**Root metabolites of white peony (Paeonia lactiflora) across four autumn samplings in monocropping and tea intercropping, negative-ion LC-MS**

White peony roots are a medicinal crop rich in paeoniflorin-type monoterpene glycosides and gallotannins. Field plants were grown either alone or intercropped with tea in Jiangxi, China, and roots were sampled every 20 days from September 2025 at four time points. Washed roots were ground in liquid nitrogen, extracted with methanol, acetonitrile and water, and profiled by untargeted reversed-phase LC-MS in negative ion mode.

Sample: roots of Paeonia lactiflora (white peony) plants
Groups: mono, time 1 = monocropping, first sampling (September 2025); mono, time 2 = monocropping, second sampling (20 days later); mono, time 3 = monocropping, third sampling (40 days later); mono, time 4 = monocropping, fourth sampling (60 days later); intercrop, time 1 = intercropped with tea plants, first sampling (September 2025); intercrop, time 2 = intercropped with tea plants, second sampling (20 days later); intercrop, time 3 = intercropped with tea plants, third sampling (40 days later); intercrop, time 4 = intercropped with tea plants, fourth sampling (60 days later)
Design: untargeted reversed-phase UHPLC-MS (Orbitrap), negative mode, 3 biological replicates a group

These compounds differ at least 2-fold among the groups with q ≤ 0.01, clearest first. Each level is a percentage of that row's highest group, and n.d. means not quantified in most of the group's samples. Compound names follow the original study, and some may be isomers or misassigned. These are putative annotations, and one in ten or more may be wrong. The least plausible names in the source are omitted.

Molecule,"mono, time 1","mono, time 2","mono, time 3","mono, time 4","intercrop, time 1","intercrop, time 2","intercrop, time 3","intercrop, time 4"
Ornithine,100,14,<1,13,29,33,59,<1
Serine,100,12,12,15,44,48,61,13
Pantothenic acid,100,49,6,5,81,11,4,27
Phosphate,100,17,34,30,83,67,90,34
UDP-N-acetylglucosamine,100,23,14,17,23,31,11,6
Oxypaeoniflorin,28,30,27,51,24,47,100,96
Galloyloxypaeoniflorin,38,25,70,62,27,51,100,67
Raffinose,76,100,36,41,49,51,15,42
Tryptophan,100,68,15,45,35,41,34,51
"1,2,3,6-Tetragalloylglucose",19,24,42,33,45,20,19,100
Galloyl-HHDP-glucose,81,51,32,28,79,100,49,43
Gluconic acid,100,43,46,46,45,55,43,34
Procyanidin B1,64,51,37,66,45,38,39,100
LPI 18:2,12,95,100,40,53,43,29,26
LPE 18:2,59,100,81,40,60,97,45,42
Ellagic acid,71,41,23,21,100,88,38,32
2-Oxoglutaric acid,66,100,18,20,53,37,20,16
LPE 16:0,49,72,58,38,64,67,100,50
Pentagalloylglucose,56,41,62,60,86,52,100,80
Quinic acid,85,93,46,100,64,65,63,52
LPI 16:0,18,58,67,100,55,78,30,64
Lactic acid,22,38,72,14,100,48,32,28
Benzoylpaeoniflorin,100,46,88,78,84,74,96,50
Citric acid,75,100,80,58,45,94,32,31

Ornithine, serine, UDP-N-acetylglucosamine and tryptophan are highest at the first monocropping sampling, and ornithine falls close to the detection floor at the third monocropping and fourth intercropping samplings. Oxypaeoniflorin and galloyloxypaeoniflorin peak in late intercropped roots, and tetragalloylglucose and procyanidin B1 peak at the last intercropping sampling. Different plants were dug at each date, so time-point differences also include plant-to-plant and field variation.